2-Oxovaleric acid

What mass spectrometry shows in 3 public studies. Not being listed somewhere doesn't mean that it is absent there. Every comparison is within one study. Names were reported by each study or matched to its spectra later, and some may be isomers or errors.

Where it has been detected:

- leaf (Arabidopsis thaliana)	1 study
- leaf (Arabidopsis thaliana with Pseudomonas syringae)	1 study
- brown adipocytes (Mus musculus)	1 study
- feces (Mus musculus)	1 study